Title: Polar metabolites identified in neonatal mouse cortex tissue and dissociated cells by HILIC negative mode

Cortical hemispheres from postnatal day 2 mice, both wild type and with neuronal deletion of the large neutral amino acid transporter Slc7a5, were either snap-frozen or dissociated into single cells. Extracts were separated by hydrophilic interaction chromatography and ionized in negative mode. Identified compounds are listed without amounts.

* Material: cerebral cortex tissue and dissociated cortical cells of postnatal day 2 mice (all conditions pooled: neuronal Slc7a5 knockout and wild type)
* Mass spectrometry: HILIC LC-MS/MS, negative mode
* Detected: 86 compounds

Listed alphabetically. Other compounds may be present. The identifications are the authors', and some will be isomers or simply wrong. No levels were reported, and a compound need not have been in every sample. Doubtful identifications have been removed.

* 2-Oxoglutaric acid
* 3-Hydroxy-3-methylglutaric acid (tentative)
* 3-Hydroxybutyric acid (tentative)
* 3-Methyl-2-oxobutanoic acid (tentative)
* 4-Hydroxyphenyllactic acid (tentative)
* Adenosine
* ADP (tentative)
* Alanine
* Allantoin
* AMP
* Arginine
* Arginine (tentative)
* Ascorbic acid
* Asparagine
* Aspartic acid
* Azelaic acid
* Carnosine (tentative)
* cis-Aconitic acid
* Citrulline
* Creatine
* Creatinine
* Cytidine
* Dehydroascorbic acid (tentative)
* Deoxycytidine
* Deoxyinosine
* Fumaric acid
* Gluconic acid (tentative)
* Glutamic acid
* Glutamine
* Glutathione
* Glutathione disulfide
* Glycerol 3-phosphate
* Glycine
* GMP (tentative)
* Guanidoacetic acid
* Guanosine
* Hydroxyisobutyric acid (tentative)
* Hydroxyproline (tentative)
* Hypotaurine
* Hypoxanthine
* IMP
* Inosine
* Isoleucine
* Lactic acid (tentative)
* Leucine
* Lysine
* Methionine
* Methyl-oxovaleric acid (tentative)
* myo-Inositol
* N-Acetylalanine
* N-Acetylasparagine (tentative)
* N-Acetylaspartic acid
* N-Acetylaspartylglutamic acid (tentative)
* N-Acetylglutamic acid (tentative)
* N-Acetylmethionine
* N-Acetylserine (tentative)
* N4-Acetylcytidine (tentative)
* NAD+
* NAD+ (tentative)
* NADH
* Ornithine
* Pantothenic acid
* Phenylalanine
* Phosphocreatine
* Phosphoethanolamine
* Pipecolic acid
* Proline
* Pseudouridine (tentative)
* Pyroglutamic acid (tentative)
* Pyruvic acid
* Ribitol or Arabitol or Xylitol
* Serine
* Sorbitol (tentative)
* Succinic acid
* Taurine
* Threonic acid (tentative)
* Threonine
* Thymidine
* Tryptophan
* Tyrosine
* UDP-glucose (tentative)
* UMP
* Uridine
* Urocanic acid (tentative)
* Valine
* Xanthine

Organic acids of the TCA cycle, including 2-oxoglutaric, cis-aconitic, fumaric and succinic acids, are present alongside the branched-chain keto acids 3-methyl-2-oxobutanoic acid and methyl-oxovaleric acid, which derive from valine and leucine or isoleucine. Ascorbic acid and its oxidized form dehydroascorbic acid were both detected. Several entries are marked tentative.